# LacCer 18:1;O2/24:1

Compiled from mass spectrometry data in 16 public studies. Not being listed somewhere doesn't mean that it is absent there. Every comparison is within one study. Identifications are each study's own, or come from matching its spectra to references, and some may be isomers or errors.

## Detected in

• blood plasma (Homo sapiens)  5 studies
• blood serum (Homo sapiens)  3 studies
• lung (Canis lupus familiaris)  1 study
• lung (Canis lupus familiaris with Toxocara canis)  1 study
• breast cancer xenograft (Homo sapiens with Mus musculus with Gallus gallus)  1 study
• breast cancer xenograft (Homo sapiens with Mus musculus)  1 study
• Ramos cells (Homo sapiens)  1 study
• feces (Homo sapiens)  1 study
• breast cancer cell lines (Homo sapiens)  1 study
• liver (Mus musculus)  1 study
• embryonic stem cells (Mus musculus)  1 study
• macrophages (Mus musculus)  1 study

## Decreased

• liver of adult male C57BL/6J mice | high-fat diet vs standard diet, wild type | 2.3× (n=5)